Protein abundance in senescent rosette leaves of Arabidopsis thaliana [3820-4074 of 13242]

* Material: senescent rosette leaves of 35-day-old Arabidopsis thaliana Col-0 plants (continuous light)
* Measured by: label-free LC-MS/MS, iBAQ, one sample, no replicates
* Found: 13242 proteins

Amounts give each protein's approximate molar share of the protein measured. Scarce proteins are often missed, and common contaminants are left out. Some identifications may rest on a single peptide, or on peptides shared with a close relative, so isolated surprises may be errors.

symbol	name	abundance (ppm)
PABN2	Polyadenylate-binding protein 2	21
VAD1	Protein VASCULAR ASSOCIATED DEATH 1, chloroplastic	21
GSTU17	Glutathione S-transferase U17	21
COX1	Cytochrome c oxidase subunit 1	21
At5g22020	At5g22020	21
At1g78780	Pathogenesis-related family protein	21
TRM9	tRNA (carboxymethyluridine(34)-5-O)-methyltransferase	21
LCAT4	Lecithin-cholesterol acyltransferase-like 4	21
TET3	Tetraspanin-3	21
SYP61	Syntaxin-61	21
DRT100	DNA damage-repair/toleration protein DRT100	21
ABCG7	ABC transporter G family member 7	21
BAG1	BAG family molecular chaperone regulator 8, chloroplastic	21
At5g66550	Maf-like protein	21
At5g10950	Tudor/PWWP/MBT superfamily protein	21
EDR2	Protein ENHANCED DISEASE RESISTANCE 2	21
RPS13	Small ribosomal subunit protein uS13c	21
At1g11820	Glucan endo-1,3-beta-glucosidase 1	21
LSM8	Sm-like protein LSM8	21
RIBA1	Bifunctional riboflavin biosynthesis protein RIBA 1, chloroplastic	21
At5g62140	Uncharacterized protein At5g62140	21
At3g28720	(thale cress) hypothetical protein	21
At2g43620	Endochitinase At2g43620	21
PFD6	Prefoldin subunit 6	21
At4g30060	(thale cress) hypothetical protein	21
PFK7	ATP-dependent 6-phosphofructokinase 7	21
At2g03505	At2g03505	21
EREL1	PX domain-containing protein EREL1	21
GGAT2	Glutamate--glyoxylate aminotransferase 2	21
SPHK2	Sphingosine kinase 2	21
PURU1	Formyltetrahydrofolate deformylase 1, mitochondrial	21
MIA40	Mitochondrial intermembrane space import and assembly protein 40 homolog	21
CSN6A	COP9 signalosome complex subunit 6a	21
At1g78460	(thale cress) hypothetical protein	21
CPK10	Calcium-dependent protein kinase 10	21
At1g32190	palmitoyl-protein hydrolase	21
At3g21400	Dynein beta chain, ciliary protein	21
HISN5A	Imidazoleglycerol-phosphate dehydratase 1, chloroplastic	21
ASIL1	Trihelix transcription factor ASIL1	21
At2g18510	Splicing factor 3B subunit 4	21
SSRP1	FACT complex subunit SSRP1	21
At1g74640	Alpha/beta-Hydrolases superfamily protein	21
HIPP39	Heavy metal-associated isoprenylated plant protein 39	21
SEC15B	Exocyst complex component SEC15B	21
At5g57170	L-dopachrome isomerase	21
At4g12130	Putative transferase At4g12130, mitochondrial	21
At2g19680	Copia-like retroelement pol polyprotein	21
PERK1	Proline-rich receptor-like protein kinase PERK1	21
AT1G25211		21
RPL17A	Large ribosomal subunit protein uL22z	21
AAE16	Probable acyl-activating enzyme 16, chloroplastic	21
At1g59600	ZCW7	21
RPS19	Small ribosomal subunit protein uS19m	21
AHL13	AT-hook motif nuclear-localized protein 13	21
ACER	Alkaline ceramidase	21
GEM	GLABRA2 expression modulator	21
REC1	Protein REDUCED CHLOROPLAST COVERAGE 1	21
CER2	Protein ECERIFERUM 2	21
PIMT1	Protein-L-isoaspartate O-methyltransferase 1	21
RGTA1	Geranylgeranyl transferase type-2 subunit alpha 1	21
KO	Ent-kaurene oxidase, chloroplastic	21
RHON1	Rho-N domain-containing protein 1, chloroplastic	21
NRT3.1	High-affinity nitrate transporter 3.1	21
AT1G14130		21
At3g23325	Uncharacterized protein At3g23325	21
At4g39680	SAP domain-containing protein	21
FTSHI5	Probable inactive ATP-dependent zinc metalloprotease FTSHI 5, chloroplastic	21
RH13	DEAD-box ATP-dependent RNA helicase 13	21
CYP71	Peptidyl-prolyl cis-trans isomerase CYP71	21
CERK1	Chitin elicitor receptor kinase 1	21
PGL2	Probable 6-phosphogluconolactonase 2	21
AVPL1	Pyrophosphate-energized membrane proton pump 2	21
At3g62810	(thale cress) hypothetical protein	21
At5g15500	Ankyrin repeat family protein	21
ISA1	Isoamylase 1, chloroplastic	21
At1g28350	Tyrosine--tRNA ligase 2, cytoplasmic	21
RLPH2	Tyrosine-protein phosphatase RLPH2	21
CAMTA3	Calmodulin-binding transcription activator 3	20
DAPB3	Dihydrodipicolinate reductase-like protein CRR1, chloroplastic	20
At2g05310	Transmembrane protein	20
At5g56590	Glucan endo-1,3-beta-glucosidase 13	20
SPT6	Transcription elongation factor SPT6 homolog	20
At5g04885	Uncharacterized protein At5g04885	20
HDA5	Histone deacetylase 5	20
At3g02510	Regulator of chromosome condensation (RCC1) family protein	20
At2g19340	Uncharacterized protein At2g19340	20
5MAT	Malonyl-CoA:anthocyanidin 5-O-glucoside-6''-O-malonyltransferase	20
At5g11580	Regulator of chromosome condensation (RCC1) family protein	20
At2g34970	Translation initiation factor eIF2B subunit epsilon	20
At1g02080	Uncharacterized protein At1g02080	20
SULTR1;1	Sulfate transporter 1.1	20
HAG2	Histone acetyltransferase type B catalytic subunit	20
AT5G23760		20
AT4G22720		20
LLG1	GPI-anchored protein LLG1	20
MEX1	Maltose excess protein 1, chloroplastic	20
VPS9A	Vacuolar protein sorting-associated protein 9A	20
At1g47840	Hexokinase-like 1 protein	20
MBS1	Protein METHYLENE BLUE SENSITIVITY 1	20
At1g79990	Coatomer subunit beta'-1	20
AT5G46950		20
SULTR1;2	Sulfate transporter 1.2	20
MTV1	Protein MODIFIED TRANSPORT TO THE VACUOLE 1	20
EMB2369	Leucine--tRNA ligase, chloroplastic/mitochondrial	20
HMA1	Probable cadmium/zinc-transporting ATPase HMA1, chloroplastic	20
NUDT26	Nudix hydrolase 26, chloroplastic	20
At1g30470	SIT4 phosphatase-associated family protein	20
CSN1	COP9 signalosome complex subunit 1	20
BCCP2	Biotin carboxyl carrier protein of acetyl-CoA carboxylase 2, chloroplastic	20
At3g22290	Endoplasmic reticulum vesicle transporter protein	20
APR3	5'-adenylylsulfate reductase 3, chloroplastic	20
AT4G21445		20
At1g72880	AT1G72880 protein	20
At4g17370	Oxidoreductase family protein	20
SCPL25	Serine carboxypeptidase-like 25	20
At5g14170	SWI/SNF complex component SNF12 homolog	20
RPL18AC	Large ribosomal subunit protein eL20x	20
ACBP1	Acyl-CoA-binding domain-containing protein 1	20
At1g73750	Alpha/beta hydrolase family protein	20
VTE5	Phytol kinase 1, chloroplastic	20
At5g64270	Nuclear protein-like	20
At4g13710	Probable pectate lyase 15	20
At3g16760	At3g16760	20
At3g10250	Histidine-tRNA ligase	20
NAPRT2	Nicotinate phosphoribosyltransferase 2	20
At2g47010	Calcium/calcium/calmodulin-dependent Serine/Threonine-kinase	20
At3g57940	RNA cytidine acetyltransferase 2	20
PCNA2	Proliferating cell nuclear antigen 2	20
TPR2	Topless-related protein 2	20
DER2.1	Derlin-2.1	20
SMC3	Structural maintenance of chromosomes protein 3	20
BHLH128	Transcription factor bHLH128	20
At5g49900	Non-lysosomal glucosylceramidase	20
IMPDH	Inosine-5'-monophosphate dehydrogenase 1	20
ILL3	IAA-amino acid hydrolase ILR1-like 3	20
At4g33640	Costars family protein At4g33640	20
LHCA5	Photosystem I chlorophyll a/b-binding protein 5, chloroplastic	20
At1g80930	At1g80930/F23A5_23	20
At1g63830	PLAC8 family protein	20
At1g29530	At1g29530	20
PDS5C	Sister chromatid cohesion protein PDS5 homolog C	20
CHUP1	Protein CHUP1, chloroplastic	20
CYP71A12	Cytochrome P450 71A12	20
At5g23830	MD-2-related lipid-recognition domain-containing protein	20
RPL36AA	Large ribosomal subunit protein eL42z/eL42y	20
At5g12410	THUMP domain-containing protein	20
At2g20560	J domain-containing protein	20
TMN8	Transmembrane 9 superfamily member 8	20
RNP1	Heterogeneous nuclear ribonucleoprotein 1	20
RPN2B	26S proteasome non-ATPase regulatory subunit 1 homolog B	20
At5g61220	(thale cress) hypothetical protein	20
VPS41	Vacuolar protein sorting-associated protein 41 homolog	20
At1g79260	Peroxynitrite isomerase Rv2717c	20
IWS1	Protein IWS1 homolog 1	20
At1g28150	UPF0426 protein At1g28150, chloroplastic	20
At2g45640	Histone deacetylase complex subunit SAP18	20
At1g65230	Transmembrane protein, putative (DUF2358)	20
CYP71B34	Cytochrome P450 71B34	20
AT5G42930		19
DEK2	DEK domain-containing chromatin-associated protein 2	19
DF1	Trihelix transcription factor DF1	19
At1g45150	Alpha-1,6-mannosyl-glycoprotein 2-beta-N-acetylglucosaminyltransferase	19
PGPS1	CDP-diacylglycerol--glycerol-3-phosphate 3-phosphatidyltransferase 1, chloroplastic/mitochondrial	19
OVA1	Methionine--tRNA ligase, chloroplastic/mitochondrial	19
At2g38770	Uncharacterized protein At2g38770	19
EMB1796	Pentatricopeptide repeat-containing protein At3g49240, mitochondrial	19
QS	Quinolinate synthase, chloroplastic	19
SUS6	Sucrose synthase 6	19
MCTP6	Multiple C2 domain and transmembrane region protein 6	19
PUR3	Phosphoribosylglycinamide formyltransferase, chloroplastic	19
SS4	Probable starch synthase 4, chloroplastic/amyloplastic	19
At3g24190	AT3g24190/MUJ8_17	19
MAPR4	Membrane-associated progesterone-binding protein 4	19
At4g33760	Aspartate--tRNA ligase, chloroplastic/mitochondrial	19
SMU1	Suppressor of mec-8 and unc-52 protein homolog 1	19
At1g67680	Signal recognition particle subunit SRP72	19
At5g34940	Heparanase-like protein 3	19
ACA2	Calcium-transporting ATPase 2, plasma membrane-type	19
MSRA5	Peptide methionine sulfoxide reductase A5	19
ICP55	Intermediate cleaving peptidase 55, mitochondrial	19
TOL2	TOM1-like protein 2	19
GYRBM	DNA gyrase subunit B, mitochondrial	19
YBEY	Endoribonuclease YBEY, chloroplastic	19
AT5G47590		19
At4g10280	(thale cress) hypothetical protein	19
CYP51G1	Sterol 14-demethylase	19
RBX1A	RING-box protein 1a	19
At1g02470	Polyketide cyclase/dehydrase and lipid transport superfamily protein	19
EXO70A1	Exocyst complex component EXO70A1	19
At1g68070	RING-type E3 ubiquitin transferase	19
LACS3	Long chain acyl-CoA synthetase 3	19
At1g03400	1-aminocyclopropane-1-carboxylate oxidase homolog 4	19
CYP71B19	Cytochrome P450 71B19	19
RPL31B	Large ribosomal subunit protein eL31y	19
At4g28740	LOW PSII ACCUMULATION-like protein	19
At2g27140	At2g27140	19
WIN2	Probable protein phosphatase 2C 59	19
At5g42250	Alcohol dehydrogenase-like 7	19
At3g22520	DUF7081 domain-containing protein	19
At5g15870	glucan endo-1,3-beta-D-glucosidase	19
HAB1	Protein phosphatase 2C 16	19
At1g73180	Eukaryotic translation initiation factor 2A	19
NRPB8A	DNA-directed RNA polymerases II and V subunit 8A	19
At1g28570	GDSL esterase/lipase At1g28570	19
At4g17260	L-lactate dehydrogenase	19
At3g50280	Uncharacterized acetyltransferase At3g50280	19
RBP47B'	Polyadenylate-binding protein RBP47B'	19
At2g23370	Cyclin delta-3	19
CYP72A11	Cytochrome P450 72A11	19
At4g08280	Glutaredoxin-like protein	19
FLA18	Fasciclin-like arabinogalactan protein 18	19
At5g44730	(thale cress) hypothetical protein	19
MLO1	MLO-like protein 1	19
PLR3	Probable pinoresinol-lariciresinol reductase 3	19
TIM22-3	Mitochondrial import inner membrane translocase subunit TIM22-3	19
At1g12200	Flavin-containing monooxygenase FMO GS-OX-like 2	19
SPP3B	Probable sucrose-phosphatase 3b	19
PBL36	Serine/threonine-protein kinase PBL36	19
UGT89C1	Flavonol 7-O-rhamnosyltransferase	19
CXE8	Probable carboxylesterase 8	19
BOLA2	Protein BOLA2	19
At5g67130	PI-PLC X domain-containing protein At5g67130	19
PHOT1	Phototropin-1	19
PA200	Proteasome activator subunit 4	19
ADT6	Arogenate dehydratase/prephenate dehydratase 6, chloroplastic	19
At4g26130	AT4g26130/F20B18_240	19
At5g14990	WPP domain associated protein	19
TOM2A	Tobamovirus multiplication protein 2A	19
ELF5A-1	Eukaryotic translation initiation factor 5A-1	19
TOL6	TOM1-like protein 6	19
At1g32410	Vacuolar protein sorting-associated protein 55 homolog	19
RPS29A	Small ribosomal subunit protein uS14z/uS14y/uS14x	19
At5g27390	PsbP C-terminal domain-containing protein	19
At5g16150	Plastidic glucose transporter 4	19
At1g14345	NAD(P)-linked oxidoreductase superfamily protein	19
UCH2	Ubiquitin carboxyl-terminal hydrolase 2	19
LAC12	Laccase-12	19
At5g19150	ATP-dependent (S)-NAD(P)H-hydrate dehydratase	19
At2g42710	Uncharacterized protein At2g42710	19
At4g08240	At4g08240	19
HDA14	Histone deacetylase 14, chloroplastic	19
At4g13720	Inosine triphosphate pyrophosphatase	19
At3g53950	Aldehyde oxidase GLOX	19
PDCB1	PLASMODESMATA CALLOSE-BINDING PROTEIN 1	19
At1g29370	GBF-interacting protein 1 N-terminal domain-containing protein	19
P4H7	Probable prolyl 4-hydroxylase 7	19
RABH1C	Ras-related protein RABH1c	19
AGD8	Probable ADP-ribosylation factor GTPase-activating protein AGD8	19
CALS9	Callose synthase 9	19
AKHSDH2	Bifunctional aspartokinase/homoserine dehydrogenase 2, chloroplastic	19
At1g33270	Patatin	19
At5g37475	Eukaryotic translation initiation factor 3 subunit J	19
At5g17670	GPI inositol-deacylase	19
At5g65950	Uncharacterized protein At5g65950	19
AT5G63040		19